Dimethylamine

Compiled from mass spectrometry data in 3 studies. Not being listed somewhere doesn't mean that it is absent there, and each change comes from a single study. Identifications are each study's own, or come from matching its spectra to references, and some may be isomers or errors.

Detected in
  blood plasma (Homo sapiens) — 1 study
  blood serum (Homo sapiens) — 1 study
  feces (Mus musculus) — 1 study